# Homocysteine

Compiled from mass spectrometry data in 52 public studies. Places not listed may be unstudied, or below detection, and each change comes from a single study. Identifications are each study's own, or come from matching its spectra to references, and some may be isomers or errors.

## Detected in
- blood serum (Homo sapiens): 5 studies
- liver (Mus musculus): 5 studies
- blood plasma (Homo sapiens): 4 studies
- blood serum (Mus musculus): 3 studies
- cultured cells (Staphylococcus aureus): 3 studies
- urine (Homo sapiens): 2 studies
- cecal contents (Mus musculus): 2 studies
- shoot (Arabidopsis thaliana): 1 study
- mesophyll cells (Brassica napus): 1 study
- cultured cells (Escherichia coli): 1 study
- cultured cells (Gephyrocapsa oceanica): 1 study
- HEK293 cells (Homo sapiens): 1 study
- dried blood spot (Homo sapiens): 1 study
- diabetic foot ulcer (Homo sapiens with Staphylococcus aureus): 1 study
- AGS cells (Homo sapiens): 1 study
- Ramos cells (Homo sapiens): 1 study
- PC-3M cells (Homo sapiens): 1 study
- Calu-3 cells (Homo sapiens): 1 study
- patient-derived xenograft tumor (Homo sapiens with Mus musculus): 1 study
- breast tumor (Homo sapiens): 1 study
- feces (Homo sapiens): 1 study
- MCF-7 cells (Homo sapiens): 1 study
- MDA-MB-231 cells (Homo sapiens): 1 study
- glioblastoma xenograft (Homo sapiens with Mus musculus): 1 study
- ascending aorta (Homo sapiens): 1 study
- Panc 10.05 cells (Homo sapiens): 1 study
- HepG2 cells (Homo sapiens): 1 study
- cultured cells (Klebsiella pneumoniae): 1 study
- blood plasma (Mus musculus): 1 study
- feces (Mus musculus): 1 study
- bone marrow-derived dendritic cells (Mus musculus): 1 study
- MSIE cells (Mus musculus): 1 study
- gastrocnemius muscle (Mus musculus): 1 study
- embryonic stem cells (Mus musculus): 1 study
- embryonic fibroblasts (Mus musculus): 1 study
- cultured cells (Prymnesium polylepis): 1 study
- kidney (Rattus norvegicus): 1 study
- cultured cells (Saccharomyces cerevisiae): 1 study
- blood serum (Sus scrofa): 1 study
- cultured cells (Synechococcus sp.): 1 study

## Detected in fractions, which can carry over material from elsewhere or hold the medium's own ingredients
- cell suspension culture, soluble fraction (Arabidopsis thaliana): 1 study
- MSIE cells, culture medium (Mus musculus): 1 study

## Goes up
- end-stage renal disease vs healthy — blood serum of adults — 5.2-fold (n=68)
- nitrogen stress vs nutrient replete — cultured cells of the haptophyte Prymnesium (Chrysochromulina) polylepis CCMP1757 — 2.5-fold (n=3)
- mto1 mutant vs wild type — aerial parts of 18-day-old Arabidopsis thaliana Col-0 seedlings grown on MS agar with 1% sucrose — 43-fold (n=13)

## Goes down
- creatine transporter knockout vs wild type, both LPS-stimulated in complete medium — LPS-stimulated bone marrow-derived dendritic cells of mice — 1.5-fold (n=3)
- human serum vs RPMI medium — Staphylococcus aureus strain BPH2819 cells — 1.8-fold (n=6)
- human serum vs RPMI medium — Staphylococcus aureus strain BPH2900 cells — 1.7-fold (n=6)
- podophyllotoxin (20 mg/kg/day) vs control — kidney of Sprague-Dawley rats — 1.9-fold (n=7)
- oligomycin (1 µM overnight) vs untreated, wild type — human Ramos Burkitt lymphoma cells — 2.2-fold (n=4)
- oligomycin (1 µM overnight) vs untreated, BCR knockout — human Ramos Burkitt lymphoma cells — 2.2-fold (n=4)